**PE O-16:0_22:4**

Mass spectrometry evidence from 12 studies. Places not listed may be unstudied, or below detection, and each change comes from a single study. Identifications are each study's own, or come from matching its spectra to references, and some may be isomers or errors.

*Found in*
blood serum (Homo sapiens) — 1 study
LIM1215 cells (Homo sapiens) — 1 study
H9 embryonic stem cells (Homo sapiens) — 1 study
PANC-1 cells (Homo sapiens) — 1 study
breast cancer cell lines (Homo sapiens) — 1 study
skin wound (Mus musculus) — 1 study
skin (Mus musculus) — 1 study
colon (Mus musculus) — 1 study
heart (Mus musculus) — 1 study
kidney (Mus musculus) — 1 study
skeletal muscle satellite cells (Ovis aries) — 1 study
liver (Sus scrofa) — 1 study

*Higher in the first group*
insulin adipogenic induction vs uninduced — cultured skeletal muscle satellite cells isolated from longissimus dorsi of 1-day-old Hu sheep — 1.8x (n=6)

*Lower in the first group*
Rhein hydrogel vs vehicle — biofilm-infected diabetic skin wound tissue of C57BL/6J mice — 2.2x (n=3)